Change in human plasma metabolites from fasting to one hour after drinking 50 g whey protein (positive-mode HILIC)

Fasted women with prediabetes gave a baseline blood sample and then drank 280 ml containing 50 g of cow's milk whey protein isolate, and further plasma samples were taken over the following four hours. Whey protein is a rapidly digested dairy protein that is rich in essential and branched-chain amino acids and stimulates insulin secretion. This comparison follows the same women from their fasted baseline to 60 minutes after the drink.

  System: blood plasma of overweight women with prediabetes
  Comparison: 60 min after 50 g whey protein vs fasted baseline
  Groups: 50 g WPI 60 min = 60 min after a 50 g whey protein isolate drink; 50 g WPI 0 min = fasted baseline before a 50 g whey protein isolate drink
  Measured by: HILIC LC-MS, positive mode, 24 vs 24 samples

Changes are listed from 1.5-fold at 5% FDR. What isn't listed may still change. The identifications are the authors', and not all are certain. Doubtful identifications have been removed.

Of 20 compounds compared, 6 were higher and none lower in “50 g WPI 60 min” than in “50 g WPI 0 min”.

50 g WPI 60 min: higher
Isoleucine: 3.9x; 2-Aminoadipic acid: 3.2x; Methionine: 2.7x; Tryptophan: 2.6x; Tyrosine: 2.3x; Phenylalanine: 1.9x.

The increases are concentrated in essential amino acids, namely isoleucine, methionine, tryptophan and phenylalanine, plus tyrosine, which is what absorption of whey-derived amino acids would produce. 2-Aminoadipic acid, a product of lysine breakdown, also increased.